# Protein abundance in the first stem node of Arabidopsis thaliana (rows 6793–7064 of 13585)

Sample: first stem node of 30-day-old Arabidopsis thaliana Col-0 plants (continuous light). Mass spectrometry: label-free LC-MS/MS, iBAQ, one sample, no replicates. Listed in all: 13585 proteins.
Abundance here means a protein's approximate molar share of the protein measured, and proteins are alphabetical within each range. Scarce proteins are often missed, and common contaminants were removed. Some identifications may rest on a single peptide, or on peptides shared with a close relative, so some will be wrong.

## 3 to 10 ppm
3AT1 Coumaroyl-CoA:anthocyanidin 3-O-glucoside-6''-O-coumaroyltransferase 1 [Q9ZWB4]
AAE2 Isovalerate--CoA ligase AAE2 [Q9SEY5]
ABCB29 ABC transporter B family member 29, chloroplastic [Q9LZB8]
ACBP3 Acyl-CoA-binding domain-containing protein 3 [Q9STX1]
AGD2 Probable aldo-keto reductase 2 [Q84M96]
AL6 PHD finger protein ALFIN-LIKE 6 [Q8S8M9]
ALA2 Phospholipid-transporting ATPase 2 [P98205]
ALMT5 Aluminum-activated malate transporter 5 [Q93Z29]
ARAC1 Rac-like GTP-binding protein ARAC1 [Q38902]
ARI5 Probable E3 ubiquitin-protein ligase ARI5 [Q8L829]
ARI7 Probable E3 ubiquitin-protein ligase ARI7 [Q84RR0]
ARO4 [AT3G26600]
ASHR2 Histone-lysine N-methyltransferase ASHR2 [Q9ZUM9]
At1g04990 Zinc finger CCCH domain-containing protein 3 [Q94AD9]
At1g06500 AT1G06500 protein [AT1G06500]
At1g09370 Plant invertase/pectin methylesterase inhibitor superfamily protein [AT1G09370]
At1g10140 At1g10140 [AT1G10140]
At1g10865 Cytochrome C oxidase assembly factor [AT1G10865]
At1g11320 GDSL esterase/lipase [AT1G11320]
At1g15280 Uncharacterized protein At1g15280 [AT1G15280]
AT1G18680
At1g20370 F14O10.3 protein [AT1G20370]
At1g21200 F16F4.11 protein [AT1G21200]
At1g22180 CRAL-TRIO domain-containing protein [AT1G22180]
At1g22630 Uncharacterized protein [AT1G22630]
At1g23950 UPF0725 protein At1g23950 [Q9LR97]
At1g24160 Uncharacterized protein [AT1G24160]
At1g29320 At1g29320 [AT1G29320]
At1g31020 Thioredoxin O2, mitochondrial [Q93VQ9]
At1g34750 Probable protein phosphatase 2C 10 [Q9S9Z7]
AT1G42470
At1g48460 Uncharacterized protein [AT1G48460]
At1g48970 Translation initiation factor eIF2B subunit delta [AT1G48970]
At1g51580 (thale cress) hypothetical protein [AT1G51580]
At1g52540 non-specific serine/threonine protein kinase [AT1G52540]
At1g53345 DHHA1 domain protein [AT1G53345]
At1g54920 Uncharacterized protein At1g54920 [AT1G54920]
At1g56140 Probable LRR receptor-like serine/threonine-protein kinase At1g56140 [C0LGH3]
At1g63295 Remorin family protein [AT1G63295]
At1g64950 Cytochrome P450 [AT1G64950]
At1g65295 Ubiquitin carboxyl-terminal hydrolase [AT1G65295]
At1g66900 (thale cress) hypothetical protein [AT1G66900]
At1g70280 NHL domain-containing protein [AT1G70280]
At1g71240 Chromosome-partitioning protein, putative (DUF639) [AT1G71240]
At1g73920 Partial AB-hydrolase lipase domain-containing protein [AT1G73920]
At1g74360 Probable LRR receptor-like serine/threonine-protein kinase At1g74360 [C0LGJ1]
At1g78210 Uncharacterized protein At1g78210 [AT1G78210]
AT1G79620
At1g80120 Protein LURP-one-related 5 [Q9SSC7]
AT2G01710
At2g02160 Zinc finger CCCH domain-containing protein 17 [Q9ZUM0]
At2g03480 Probable methyltransferase PMT5 [Q3EC77]
At2g10950 BSD domain-containing protein [AT2G10950]
At2g17972 Expressed protein [AT2G17972]
At2g18900 Uncharacterized protein At2g18900 [AT2G18900]
At2g23370 Cyclin delta-3 [AT2G23370]
At2g27590 Expressed protein [AT2G27590]
At2g28120 Uncharacterized protein [AT2G28120]
At2g35800 EF-hand domain-containing protein [AT2G35800]
At2g36480 Uncharacterized protein At2g36480 [AT2G36480]
At2g37160 Uncharacterized protein At2g37160 [AT2G37160]
At2g38180 GDSL esterase/lipase At2g38180 [O80443]
At2g39500 Transmembrane protein [AT2G39500]
At2g39725 (thale cress) hypothetical protein [AT2G39725]
At2g40090 Putative ABC1 protein At2g40090 [O04212]
At2g43320 (thale cress) hypothetical protein [AT2G43320]
At3g07170 AT3G07170 protein [AT3G07170]
At3g08860 Alanine--glyoxylate aminotransferase 2 homolog 3, mitochondrial [Q9SR86]
At3g10080 Germin-like protein subfamily 3 member 2 [Q9SR72]
At3g10980 (thale cress) hypothetical protein [AT3G10980]
At3g11230 Protein yippee-like At3g11230 [Q9C777]
At3g13940 DNA binding / DNA-directed RNA polymerase [AT3G13940]
At3g15650 Alpha/beta-Hydrolases superfamily protein [AT3G15650]
At3g19810 Large ribosomal RNA subunit accumulation protein YCED homolog 1, chloroplastic [Q9LT27]
At3g20720 Amino-terminal region of chorein [AT3G20720]
At3g21600 Senescence/dehydration-associated protein-like protein [AT3G21600]
At3g28370 Spindle assembly checkpoint component [AT3G28370]
At3g51100 Altered inheritance of mitochondria protein [AT3G51100]
At3g52120 SURP and G-patch domain-containing protein 1-like protein [Q94C11]
At3g54040 PAR1 protein [AT3G54040]
At3g54570 (thale cress) hypothetical protein [AT3G54570]
At3g57580 F-box protein At3g57580 [Q6ICX6]
At3g61100 NYN domain-containing protein [AT3G61100]
At4g00670 At4g00670 [AT4G00670]
At4g01650 Polyketide cyclase / dehydrase and lipid transport protein [AT4G01650]
At4g02725 At4g02725 [AT4G02725]
At4g10730 Uncharacterized protein AT4g10730 [AT4G10730]
At4g10970 Ribosome maturation factor [AT4G10970]
At4g12770 Auxilin-related protein 2 [Q0WQ57]
At4g13615 At4g13612 [AT4G13615]
At4g14096 F-box/LRR-repeat protein At4g14096 [Q94B46]
AT4G15820
AT4G17420
AT4G21445
At4g25300 SRG1-like protein [AT4G25300]
At4g25940 Putative clathrin assembly protein At4g25940 [Q8VYT2]
At4g26310 Elongation factor P (EF-P) family protein [AT4G26310]
At4g27720 Molybdate-anion transporter [AT4G27720]
At4g28740 LOW PSII ACCUMULATION-like protein [AT4G28740]
At4g29240 Cell wall hydroxyproline-rich glycoprotein [AT4G29240]
At4g29690 At4g29690 [AT4G29690]
At4g31210 DNA topoisomerase [AT4G31210]
At4g33180 Alpha/beta-Hydrolases superfamily protein [AT4G33180]
At4g33480 At4g33480 [AT4G33480]
At4g38260 (thale cress) hypothetical protein [AT4G38260]
At4g40050 Signal transducer, putative (DUF3550/UPF0682) [AT4G40050]
At5g01710 Methyltransferase [AT5G01710]
At5g05100 (thale cress) hypothetical protein [AT5G05100]
At5g05210 AT5g05210/K2A11_8 [AT5G05210]
At5g05360 At5g05360 [AT5G05360]
At5g06430 Uncharacterized protein At5g06430 [AT5G06430]
At5g09310 Probable gamma-secretase subunit PEN-2 [Q9FY84]
At5g10060 Uncharacterized protein At5g10060 [AT5G10060]
At5g14430 Probable methyltransferase PMT9 [Q8VZV7]
At5g14550 (thale cress) hypothetical protein [AT5G14550]
At5g15980 Small ribosomal subunit protein mS81 (rPPR8) [Q8LPF1]
At5g18230 Uncharacterized protein At5g18230 [AT5G18230]
At5g18250 Transmembrane protein [AT5G18250]
At5g19850 AB hydrolase-1 domain-containing protein [AT5G19850]
At5g20870 glucan endo-1,3-beta-D-glucosidase [AT5G20870]
AT5G22870
At5g36290 GDT1-like protein 3 [Q93Y38]
AT5G37480
At5g45590 (thale cress) hypothetical protein [AT5G45590]
AT5G46870
At5g48660 Endoplasmic reticulum transmembrane protein [AT5G48660]
At5g49210 AT5g49210/K21P3_8 [AT5G49210]
At5g49530 SIN-like family protein [AT5G49530]
At5g50100 Uncharacterized protein At5g50100, chloroplastic [Q8W485]
At5g52180 Dbj|BAA83359.1 [AT5G52180]
At5g53045 At5g53043 [AT5G53045]
At5g54830 Cytochrome b561, DM13 and DOMON domain-containing protein At5g54830 [Q9FFU6]
At5g55125 Ribosomal protein L31 [AT5G55125]
At5g55670 (thale cress) hypothetical protein [AT5G55670]
At5g60590 Threonylcarbamoyl-AMP synthase [AT5G60590]
At5g61750 Germin-like protein subfamily 3 member 4 [Q9FLT3]
At5g63410 Protein kinase domain-containing protein [AT5G63410]
At5g64500 Probable sphingolipid transporter spinster homolog 2 [Q9FLG8]
At5g65490 Protein ecdysoneless homolog [Q9LSM5]
At5g66470 GTPase ERA-like, chloroplastic [Q8VZ74]
At5g66590 (thale cress) hypothetical protein [AT5G66590]
ATEXO70E1 [AT3G29400]
ATHB-14 Homeobox-leucine zipper protein ATHB-14 [O04291]
ATHB-7 Homeobox-leucine zipper protein ATHB-7 [P46897]
AUG5 AUGMIN subunit 5 [Q9FMB4]
B'BETA Serine/threonine protein phosphatase 2A 57 kDa regulatory subunit B' beta isoform [O04376]
B3GALT7 Beta-1,3-galactosyltransferase 7 [Q6NQB7]
BAGP1 BAG-associated GRAM protein 1 [Q8W4D4]
BIO2 Biotin synthase, mitochondrial [P54967]
BSK6 Serine/threonine-protein kinase BSK6 [Q9M324]
CER16 Protein ECERIFERUM 16 [F4K8S5]
CIPK12 CBL-interacting serine/threonine-protein kinase 12 [Q9SN43]
CLPX3 CLP protease regulatory subunit CLPX3, mitochondrial [Q66GN9]
CPK4 Calcium-dependent protein kinase 4 [Q38869]
CPK8 Calcium-dependent protein kinase 8 [Q42438]
CPL4 RNA polymerase II C-terminal domain phosphatase-like 4 [Q00IB6]
CRCK2 Calmodulin-binding receptor-like cytoplasmic kinase 2 [Q8VZJ9]
CSY1 Citrate synthase 1, peroxisomal [Q9LXS7]
CYP734A1 Cytochrome P450 734A1 [O48786]
CYP94D2 [AT3G56630]
D6PKL1 Serine/threonine-protein kinase D6PKL1 [Q9SUA3]
DDR4 DDT domain-containing protein DDR4 [F4IDY7]
EXL5 Protein EXORDIUM-like 5 [Q9SII5]
FAR3 Fatty acyl-CoA reductase 3 [Q93ZB9]
FHY3 Protein FAR-RED ELONGATED HYPOCOTYL 3 [Q9LIE5]
FKBP17-1 Peptidyl-prolyl cis-trans isomerase FKBP17-1, chloroplastic [O81864]
FLA17 Fasciclin-like arabinogalactan protein 17 [Q66GR0]
FLS1 Flavonol synthase/flavanone 3-hydroxylase [Q96330]
FTA Protein farnesyltransferase/geranylgeranyltransferase type-1 subunit alpha [Q9LX33]
FTSH10 ATP-dependent zinc metalloprotease FTSH 10, mitochondrial [Q8VZI8]
GALT6 Hydroxyproline O-galactosyltransferase GALT6 [Q9LV16]
GCP3 Gamma-tubulin complex component 3 [Q9FG37]
GGAT2 Glutamate--glyoxylate aminotransferase 2 [Q9S7E9]
GNAT7 GCN5-related N-acetyltransferase 7, chloroplastic [Q94AC8]
HIPP34 Heavy metal-associated isoprenylated plant protein 34 [Q0WV37]
HSL1 Receptor-like protein kinase HSL1 [Q9SGP2]
ICME Isoprenylcysteine alpha-carbonyl methylesterase ICME [Q94AS5]
IGMT1 Indole glucosinolate O-methyltransferase 1 [Q9LPU5]
IPS3 Probable inositol 3-phosphate synthase isozyme 3 [Q9LX12]
IRX10L Probable beta-1,4-xylosyltransferase IRX10L [Q940Q8]
KIN14E Kinesin-like protein KIN-14E [Q9FHN8]
KIN14J Kinesin-like protein KIN-14J [B3H6Z8]
KIN14U Kinesin-like protein KIN-14U [Q8W0Y9]
KIN5D Kinesin-like protein KIN-5D [Q9LZU5]
KIWI RNA polymerase II transcriptional coactivator KIWI [O65154]
LCB2b Long chain base biosynthesis protein 2b [Q9M304]
LHT1 Lysine histidine transporter 1 [Q9FKS8]
LPA1 Protein LOW PSII ACCUMULATION 1, chloroplastic [Q9SRY4]
LUT2 Lycopene epsilon cyclase, chloroplastic [Q38932]
MAK3 N-alpha-acetyltransferase MAK3 [O80438]
MED25 Mediator of RNA polymerase II transcription subunit 25 [Q7XYY2]
MKP1 Protein-tyrosine-phosphatase MKP1 [Q9C5S1]
MLO2 MLO-like protein 2 [Q9SXB6]
NCRK Receptor-like serine/threonine-protein kinase NCRK [Q8VYY5]
NET1D Protein NETWORKED 1D [F4HZB5]
NRPA2 DNA-directed RNA polymerase I subunit 2 [F4I366]
NRPB7 DNA-directed RNA polymerase II subunit 7 [P38421]
NUP35 Nuclear pore complex protein NUP35 [O04326]
O3L6 Protein OXIDATIVE STRESS 3 LIKE 6 [Q945P6]
OTU11 OVARIAN TUMOR DOMAIN-containing deubiquitinating enzyme 11 [Q0V869]
P67 Pentatricopeptide repeat-containing protein At4g16390, chloroplastic [Q8GWE0]
PAE10 Pectin acetylesterase 10 [Q66GM8]
PBL3 Probable serine/threonine-protein kinase PBL3 [O49840]
PCO4 Plant cysteine oxidase 4 [Q9SJI9]
PDLP7 Plasmodesmata-located protein 7 [Q0WPN8]
PEX11B Peroxisomal membrane protein 11B [Q9STY0]
PEX19-2 Peroxisome biogenesis protein 19-2 [Q94EI3]
PHYB Phytochrome B [P14713]
PIF4 Transcription factor PIF4 [Q8W2F3]
PIN3 Auxin efflux carrier component 3 [Q9S7Z8]
PIS1 CDP-diacylglycerol--inositol 3-phosphatidyltransferase 1 [Q8LBA6]
PLR1 Pyridoxal reductase, chloroplastic [Q56Y42]
PMAT1 Phenolic glucoside malonyltransferase 1 [Q940Z5]
PMEI9 Pectinesterase inhibitor 9 [Q9SI72]
POT4 Potassium transporter 4 [Q9LD18]
PRA1B6 PRA1 family protein B6 [Q9LYQ4]
PRP38 Pre-mRNA-splicing factor 38 [Q8LB54]
PSI1 Protein PSK SIMULATOR 1 [Q9XID5]
PSI3 Protein PSK SIMULATOR 3 [P0DO24]
PUB41 U-box domain-containing protein 41 [Q0WUF6]
RABG2 Ras-related protein RABG2 [Q9SJ11]
RDM4 RNA-directed DNA methylation 4 [Q8GYP3]
RER1A Protein RER1A [O48670]
RF4 Putative E3 ubiquitin-protein ligase RF4 [Q9ZVT8]
RFC5 Replication factor C subunit 5 [Q9CAQ8]
RH26 DEAD-box ATP-dependent RNA helicase 26 [Q9FNM7]
RH51 DEAD-box ATP-dependent RNA helicase 51 [Q9LIH9]
RLP44 Receptor-like protein 44 [Q9M2Y3]
RNL tRNA ligase 1 [Q0WL81]
RPA2B Replication protein A 32 kDa subunit B [Q8LFJ8]
RPS16B Small ribosomal subunit protein uS9y [Q9M8X9]
RS40 Serine/arginine-rich splicing factor RS40 [P92965]
RSA1 Protein SHORT ROOT IN SALT MEDIUM 1 [F4IS91]
SAP2 Zinc finger A20 and AN1 domain-containing stress-associated protein 2 [Q8H0X0]
SCRL14 Putative defensin-like protein 234 [P82633]
SHM7 Serine hydroxymethyltransferase 7 [Q84WV0]
SMXL2 Protein SMAX1-LIKE 2 [Q9M0C5]
SPH3 S-protein homolog 3 [Q9FMQ4]
SQE5 Squalene epoxidase 5 [O65404]
SR30 Serine/arginine-rich splicing factor SR30 [Q9XFR5]
SRF8 Protein STRUBBELIG-RECEPTOR FAMILY 8 [Q6R2J8]
SRK2I Serine/threonine-protein kinase SRK2I [Q39193]
SSL6 Protein STRICTOSIDINE SYNTHASE-LIKE 6 [Q9SD05]
SUVH3 Histone-lysine N-methyltransferase, H3 lysine-9 specific SUVH3 [Q9C5P4]
SYP23 Syntaxin-23 [O04378]
TBL16 Protein trichome birefringence-like 16 [F4K5L5]
TBL3 Protein trichome birefringence-like 3 [Q8LED3]
THO1 THO complex subunit 1 [Q93VM9]
THO2 THO complex subunit 2 [F4IAT2]
THO6 THO complex subunit 6 [Q8L4M1]
TIM14-1 Mitochondrial import inner membrane translocase subunit TIM14-1 [Q8RV04]
TIM22-4 Mitochondrial import inner membrane translocase subunit TIM22-4 [A1XJK0]
TMKL1 Putative kinase-like protein TMKL1 [P33543]
TOL4 TOM1-like protein 4 [Q6NQK0]
TOM2AH3 Tetraspanin-19 [Q940P5]
TRZ3 tRNase Z TRZ3, mitochondrial [Q8VYS2]
UBC16 Probable ubiquitin-conjugating enzyme E2 16 [Q9FWT2]
UDP-GALT1 UDP-galactose transporter 1 [Q9C521]
UGT79B4 UDP-glycosyltransferase 79B4 [Q9LJA6]
UGT79B8 UDP-glycosyltransferase 79B8 [O81010]
ULP1D Ubiquitin-like-specific protease 1D [Q2PS26]
VCR Varicose-related protein [Q9LTT9]
VIP5 Protein RTF1 homolog [Q9C950]
VP22-1 Vacuolar protein sorting-associated protein 22 homolog 1 [Q5M759]
VPS2.3 Vacuolar protein sorting-associated protein 2 homolog 3 [Q941D5]
VPS25 Vacuolar protein sorting-associated protein 25 [Q8VZC9]
VPS32.1 Vacuolar protein sorting-associated protein 32 homolog 1 [O82197]
WDR12 Ribosome biogenesis protein WDR12 homolog [Q9LF27]
XI-1 Myosin-5 [Q39160]
XPO1B Protein EXPORTIN 1B [F4IZR5]
ZFN2 Zinc finger CCCH domain-containing protein 26 [O48772]
ZIP4 Zinc transporter 4, chloroplastic [O04089]